## Fecal metabolites in adults with pulmonary tuberculosis and type 2 diabetes compared with healthy adults (negative-ion LC-MS)

Stool was collected from adults with pulmonary tuberculosis who also had type 2 diabetes and from healthy volunteers, and small molecules were surveyed by untargeted reversed-phase liquid chromatography–mass spectrometry in negative-ion mode. Fecal metabolites come from both the host and the gut microbiota, which the study reports is less diverse in these patients. Pulmonary tuberculosis is caused by Mycobacterium tuberculosis, and diabetes raises the risk of developing it.

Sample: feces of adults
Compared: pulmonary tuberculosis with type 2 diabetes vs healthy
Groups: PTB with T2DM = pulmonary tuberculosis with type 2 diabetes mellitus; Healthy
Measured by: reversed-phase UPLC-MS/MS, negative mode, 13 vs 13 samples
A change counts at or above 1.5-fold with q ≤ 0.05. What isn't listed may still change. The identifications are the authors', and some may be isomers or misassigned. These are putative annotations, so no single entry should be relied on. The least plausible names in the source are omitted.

Of 82 compounds tested, 1 was higher and 1 lower in “PTB with T2DM” than in “Healthy”.

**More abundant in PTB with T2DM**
Taurine; 14-fold, 12/13 agree

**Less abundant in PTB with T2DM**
Azelaic acid; 2.9-fold, 13/13 agree

Taurine is much higher in the patients' stool, while azelaic acid, a dicarboxylic acid, is lower. The patients were probably taking anti-tuberculosis drugs, since the study detected pyrazinamide in their serum, and likely glucose-lowering drugs as well, so these differences cannot be separated from the effects of medication on the host or the gut microbiota.